== Metabolites in colonic feces of normotensive control mice, positive ion mode ==

Colonic feces from mice on a normal diet, used as normotensive controls in a hypertension study, were extracted in methanol–water. They were profiled by reverse-phase liquid chromatography–mass spectrometry in positive ion mode. Identifications come from database matching.

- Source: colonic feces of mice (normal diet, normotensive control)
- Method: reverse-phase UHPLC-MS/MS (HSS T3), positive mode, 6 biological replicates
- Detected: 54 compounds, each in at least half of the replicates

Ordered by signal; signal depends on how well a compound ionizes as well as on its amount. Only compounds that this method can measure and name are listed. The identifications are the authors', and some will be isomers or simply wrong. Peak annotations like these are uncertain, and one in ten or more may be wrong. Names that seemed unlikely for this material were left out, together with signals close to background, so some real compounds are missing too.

1. LPE 16:0
2. 5-Hydroxyindoleacetic acid
3. LPC 16:0
4. 5-Aminopentanoic acid
5. 12-Ketodeoxycholic acid
6. Hypoxanthine
7. Kynurenic acid
8. LPC 18:1
9. Proline
10. Thiamine
11. Inosine
12. Uracil
13. Stercobilinogen
14. LPE 18:0
15. Deoxyadenosine
16. 9-HODE
17. Cytidine
18. Creatine
19. Phe-Pro
20. 7-Ketolithocholic acid
21. Urocanic acid
22. Alanine
23. LPC 20:4
24. Threonine
25. Riboflavin
26. Lys-Leu
27. Palmitoylethanolamide
28. Arg-Leu
29. trans-4-Hydroxyproline
30. Val-Ile
31. Thymine
32. Val-Val
33. Deoxycarnitine
34. Ile-Ser
35. N-Acetylcadaverine
36. Asn-Leu
37. Pro-Arg
38. Pyridoxine
39. 2-Aminobutyric acid
40. Thr-Leu
41. Ser-Leu
42. Histamine
43. N1-Acetylspermidine
44. Gly-Val
45. Phe-Glu
46. CAR 4:0
47. Glu-Val
48. Thymidine
49. Ile-Phe
50. Val-Leu
51. Ser-Val
52. Stercobilin
53. Biotin
54. Putrescine

Lysophospholipids, the serotonin breakdown product 5-hydroxyindoleacetic acid, 5-aminopentanoic acid and oxidized bile acids rank high. Stercobilinogen and stercobilin, which gut bacteria form by reducing bilirubin, are also detected, as are purine breakdown products such as hypoxanthine and inosine.